CL 72:9

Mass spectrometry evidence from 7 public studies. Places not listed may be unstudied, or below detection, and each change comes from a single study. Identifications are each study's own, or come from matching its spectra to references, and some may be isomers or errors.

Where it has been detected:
* skeletal muscle (Homo sapiens) — 1 study
* heart left ventricle (Homo sapiens) — 1 study
* skin fibroblasts (Homo sapiens) — 1 study
* esophageal squamous cell carcinoma cells (Homo sapiens) — 1 study
* gastrocnemius muscle (Mus musculus) — 1 study
* heart (Mus musculus) — 1 study
* brown adipose tissue (Mus musculus) — 1 study
* RAW264.7 cells (Mus musculus) — 1 study

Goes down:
* human skin fibroblasts; Barth syndrome (tafazzin-deficient) vs control fibroblasts: quantified only in control (n=3)